## Metabolites detected in untreated mouse bone marrow-derived dendritic cells by negative-mode LC-MS

Dendritic cells were grown from C57BL/6 mouse bone marrow with GM-CSF and given PBS for 24 hours, as the control arm of a study testing a nanoparticle form of the bisphosphonate zoledronate as a vaccine adjuvant. The washed cell pellets were profiled by untargeted reverse-phase liquid chromatography–tandem mass spectrometry in negative ion mode.

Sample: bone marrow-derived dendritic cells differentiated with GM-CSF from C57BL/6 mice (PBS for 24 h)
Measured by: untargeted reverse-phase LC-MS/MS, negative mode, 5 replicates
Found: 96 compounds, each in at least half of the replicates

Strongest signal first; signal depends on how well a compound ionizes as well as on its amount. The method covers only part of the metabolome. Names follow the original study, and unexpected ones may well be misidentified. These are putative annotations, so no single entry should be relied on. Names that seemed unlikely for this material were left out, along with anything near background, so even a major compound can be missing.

| rank | compound |
| --- | --- |
| 1 | Xanthosine |
| 2 | Citric acid |
| 3 | Arachidonic acid |
| 4 | N-Acetylalanine |
| 5 | N-Acetylaspartic acid |
| 6 | Malic acid |
| 7 | Glutathione disulfide |
| 8 | Uridine |
| 9 | Glutamine |
| 10 | Taurine |
| 11 | LPC 16:0 |
| 12 | LPI 20:4 |
| 13 | Docosahexaenoic acid |
| 14 | LPC 18:1 |
| 15 | gamma-Glu-Glu |
| 16 | Docosapentaenoic acid |
| 17 | Asparagine |
| 18 | Aspartic acid |
| 19 | Pantothenic acid |
| 20 | LPE 18:0 |
| 21 | Adrenic acid |
| 22 | LPC 18:0 |
| 23 | CMP |
| 24 | LPC 18:2 |
| 25 | LPG 18:1 |
| 26 | UDP-N-acetylglucosamine |
| 27 | 2'-Deoxyinosine |
| 28 | LPS 18:0 |
| 29 | LPE 18:1 |
| 30 | Glucose 1-phosphate |
| 31 | N-Acetylneuraminic acid |
| 32 | LPC 16:1 |
| 33 | LPE 20:4 |
| 34 | LPI 20:3 |
| 35 | LPS 18:1 |
| 36 | S-Lactoylglutathione |
| 37 | EPA |
| 38 | Ribose 1-phosphate |
| 39 | GMP |
| 40 | Stearic acid |
| 41 | AMP |
| 42 | Dihomo-gamma-linolenic acid |
| 43 | FA 22:5 |
| 44 | FA 20:2 |
| 45 | LPI 18:2 |
| 46 | Thymidine |
| 47 | LPE 18:2 |
| 48 | PC 16:0_18:2 |
| 49 | LPI 16:0 |
| 50 | UMP |
| 51 | LPI 18:1 |
| 52 | Cer 18:1;O2/16:0 |
| 53 | LPE 22:6 |
| 54 | FA 20:1 |
| 55 | LPS 20:4 |
| 56 | PE O-16:1_20:4 |
| 57 | LPC 22:6 |
| 58 | LPS 22:6 |
| 59 | PC 18:1_18:1 |
| 60 | LPE 20:3 |
| 61 | LPG 16:0 |
| 62 | LPC 20:3 |
| 63 | LPE 22:5 |
| 64 | Guanosine |
| 65 | LPE 22:4 |
| 66 | PC 16:0_20:4 |
| 67 | LPS 16:0 |
| 68 | dTMP |
| 69 | Pseudouridine |
| 70 | PC 18:1_20:4 |
| 71 | LPE 16:1 |
| 72 | 2-Methylguanosine |
| 73 | N-Acetylglucosamine 6-phosphate |
| 74 | ADP |
| 75 | GDP |
| 76 | Sedoheptulose 7-phosphate |
| 77 | LPE 16:0 |
| 78 | Pyridoxal 5'-phosphate |
| 79 | Deoxyuridine |
| 80 | PC 14:0_16:1 |
| 81 | Cystine |
| 82 | PE O-16:1_18:2 |
| 83 | dAMP |
| 84 | ADP-ribose |
| 85 | FMN |
| 86 | Glucosamine 6-phosphate |
| 87 | LPA 18:1 |
| 88 | PE O-16:1_22:6 |
| 89 | dCMP |
| 90 | cAMP |
| 91 | PE 18:0_20:3 |
| 92 | PC 18:1_22:6 |
| 93 | Orotic acid |
| 94 | UDP-galactose |
| 95 | Phosphocreatine |
| 96 | IMP |

The list mixes TCA cycle acids such as citrate and malate, nucleosides and nucleotides, glutamine, taurine and glutathione disulfide with many lysophospholipids and polyunsaturated fatty acids such as arachidonic and docosahexaenoic acid.